## Leu-Ile

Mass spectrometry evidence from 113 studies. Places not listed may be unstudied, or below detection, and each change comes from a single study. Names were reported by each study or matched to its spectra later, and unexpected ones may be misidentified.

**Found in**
  feces (Mus musculus) — 11 studies
  liver (Mus musculus) — 9 studies
  feces (Homo sapiens) — 7 studies
  cecal contents (Mus musculus) — 5 studies
  saliva (Homo sapiens) — 4 studies
  colon contents (Mus musculus) — 4 studies
  cecal contents (Rattus norvegicus) — 3 studies
  blood serum (Homo sapiens) — 2 studies
  blood serum (Mus musculus) — 2 studies
  colon (Mus musculus) — 2 studies
  brain (Mus musculus) — 2 studies
  liver (Rattus norvegicus) — 2 studies
  intestinal contents (Acrossocheilus fasciatus) — 1 study
  cultured cells (Alexandrium pacificum) — 1 study
  feces (Andrias davidianus) — 1 study
  liver (Aquarana catesbeiana) — 1 study
  leaf (Arabidopsis thaliana) — 1 study
  leaf (Arabidopsis thaliana with Botrytis cinerea) — 1 study
  whole plant (Arabidopsis thaliana) — 1 study
  polyp (Aurelia coerulea) — 1 study
  polyp (Aurelia coerulea with Bacillus paramycoides) — 1 study
  fruiting body (Auricularia heimuer) — 1 study
  cultured cells (Bacillus siamensis) — 1 study
  rumen fluid (Bos taurus) — 1 study
  seed (Chenopodium album) — 1 study
  seed (Chenopodium formosanum) — 1 study
  seed (Chenopodium quinoa) — 1 study
  cultured cells (Chlorella sp.) — 1 study
  pistil (Clematis) — 1 study
  hindgut (Cyprinus carpio) — 1 study
  hindgut (Cyprinus carpio with Aeromonas hydrophila) — 1 study
  brain (Eleutheronema tetradactylum) — 1 study
  cultured cells (Enterococcus faecalis) — 1 study
  hepatopancreas (Eriocheir sinensis) — 1 study
  cecal contents (Gallus gallus) — 1 study
  liver (Gallus gallus) — 1 study
  leaf (Glycine max) — 1 study
  root (Glycine max) — 1 study
  seed (Glycine max) — 1 study
  stem (Glycine max) — 1 study
  cultured cells (Hannaella zeae) — 1 study
  colorectal tumor (Homo sapiens) — 1 study
  HepG2 cells (Homo sapiens) — 1 study
  nasal lavage fluid (Homo sapiens) — 1 study
  left atrial appendage (Homo sapiens) — 1 study
  breast milk (Homo sapiens) — 1 study
  blood plasma (Homo sapiens) — 1 study
  biliary organoids (Homo sapiens) — 1 study
  cultured cells (Komagataella phaffii) — 1 study
  flower bud (Malus domestica) — 1 study
  feces (Mus musculus with Romboutsia ilealis) — 1 study
  tumor-associated macrophages (Mus musculus) — 1 study
  feces (Mus musculus with Rhizopus microsporus) — 1 study
  RAW264.7 cells (Mus musculus) — 1 study
  feces (Mus musculus with Limosilactobacillus fermentum) — 1 study
  intestine (Mus musculus) — 1 study
  gastrocnemius muscle (Mus musculus) — 1 study
  gut contents (Mus musculus) — 1 study
  kidney (Mus musculus) — 1 study
  longissimus dorsi muscle (Oryctolagus cuniculus) — 1 study
  rumen fluid (Ovis aries) — 1 study
  feces (Ovis aries) — 1 study
  rumen contents (Ovis aries) — 1 study
  hemolymph (Plagiodera versicolora) — 1 study
  leaf (Plantago lanceolata) — 1 study
  feces (Rattus norvegicus) — 1 study
  blood serum (Rattus norvegicus) — 1 study
  shoot (Secale cereale) — 1 study
  intestinal contents (Siniperca chuatsi) — 1 study
  biceps femoris muscle (Sus scrofa) — 1 study
  jejunum (Sus scrofa) — 1 study
  cane (Vitis vinifera) — 1 study
  agricultural soil (microbial community) — 1 study
  stinky tofu brine (microbial community with Glycine max) — 1 study

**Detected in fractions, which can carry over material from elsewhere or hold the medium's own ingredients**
  cultured cells, culture medium (Akkermansia muciniphila) — 1 study
  root exudate, root exudates (Arabidopsis thaliana) — 1 study
  cultured cells, culture medium (Enterococcus faecium) — 1 study
  leaf, nanovesicles (Eruca vesicaria subsp. sativa) — 1 study
  gastric cancer organoids, culture medium (Homo sapiens) — 1 study
  Caco-2 cells, culture medium (Homo sapiens) — 1 study
  cultured cells, culture medium (Pseudarthrobacter oxydans) — 1 study
  cultured cells, culture medium (Rhizopus microsporus) — 1 study
  cultured cells, culture medium (Saccharomyces cerevisiae) — 1 study
  cultured cells, culture medium (Saccharomyces cerevisiae with Weissella confusa) — 1 study
  cultured cells, extracellular vesicles (Shewanella oneidensis) — 1 study
  cultured cells, culture medium (Streptomyces sp. HU2014) — 1 study
  cultured cells, culture medium (Weissella confusa) — 1 study

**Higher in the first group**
  uric acid (6400 µmol/L, 48 h) vs MRS medium alone [conditioned MRS medium of Lacticaseibacillus rhamnosus M2b cultures]: quantified only in uric acid (n=6)
  royal jelly vs no supplement, both on ethanol diet [feces of male C57BL/6J mice]: 2.1× (n=6)
  menadione (2 h) vs DMSO vehicle [human Hep-G2 hepatoblastoma cells]: 1.9× (n=4)
  LPS-induced sepsis vs untreated [intestine of C57BL/6 mice]: 2.1× (n=7)
  co-culture with Bacillus SG15 vs seawater, 32 days [polyps of the moon jellyfish Aurelia coerulea]: 2× (n=6)
  15 days vs 0 days of fermentation [Changsha stinky tofu fermentation brine]: 14× (n=6)
  30 days vs 0 days of fermentation [Changsha stinky tofu fermentation brine]: 4.9× (n=6)
  45 days vs 0 days of fermentation [Changsha stinky tofu fermentation brine]: 29× (n=6)
  60 days vs 0 days of fermentation [Changsha stinky tofu fermentation brine]: 19× (n=6)

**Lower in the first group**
  15 ppt vs 1 ppt salinity, both with 100 µg/L norfloxacin [cells of the halotolerant microalga Chlorella sp. AMC-2 grown in synthetic aquaculture wastewater with 100 µg/L norfloxacin]: 2.3× (n=3)
  after vs before S. cerevisiae F23 cultivation in Weissella-conditioned medium [culture supernatant of Saccharomyces cerevisiae F23 vs culture supernatant of Weissella confusa AR1038 grown in YPDM, filter-sterilized]: 6.2× (n=3)